Leaf metabolite changes under drought in young Camelina sativa plants

Young, pre-flowering plants from a diversity panel of camelina (Camelina sativa) accessions were grown in a glasshouse at 20/18 °C day/night. In one set, water was withheld until the soil reached 15–20% water content, and it was then held there. These plants are compared with well-watered plants kept at about 50% soil water content. Leaf extracts were profiled by reverse-phase liquid chromatography–mass spectrometry in negative ion mode.

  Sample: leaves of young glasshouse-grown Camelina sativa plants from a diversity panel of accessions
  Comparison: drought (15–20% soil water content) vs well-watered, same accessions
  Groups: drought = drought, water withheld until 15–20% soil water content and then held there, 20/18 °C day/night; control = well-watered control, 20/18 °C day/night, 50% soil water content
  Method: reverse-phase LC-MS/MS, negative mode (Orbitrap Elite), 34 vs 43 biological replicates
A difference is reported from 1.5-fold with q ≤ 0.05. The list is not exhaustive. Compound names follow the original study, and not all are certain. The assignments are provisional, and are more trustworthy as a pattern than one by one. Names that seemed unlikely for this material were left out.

Of 36 compounds tested, 11 were higher and 4 lower in “drought” than in “control”.

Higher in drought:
Compound,Fold change,Replicates agreeing
Proline,8.7×,33/34
Ferulic acid,3.9×,34/34
Histidine,2.6×,30/34
Glycerol 3-phosphate,2.4×,33/34
Ribose 5-phosphate,2.2×,31/34
Phosphoethanolamine,2.2×,33/34
Nicotianamine,2.2×,29/34
1-O-Sinapoyl-beta-D-glucose,2.1×,34/34
Glycolic acid,2.1×,33/34
2-Oxobutanoic acid,2.1×,33/34
Threonic acid,1.8×,32/34

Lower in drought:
Metabolite,Fold change,Replicates agreeing
3-Methyl-2-oxobutanoic acid,2.3×,31/34
Glyceric acid,1.9×,30/34
cis-Aconitic acid,1.7×,31/34
Succinic acid,1.6×,30/34

Proline, a classic compatible solute that builds up in water-stressed plants, shows by far the largest rise. Several phenylpropanoids (ferulic acid, sinapoyl glucose), histidine and nicotianamine also increase, while some organic acids, including succinic and cis-aconitic acid, decrease. Each group pools many genetically distinct accessions, and the panel varied widely in how strongly individual lines responded.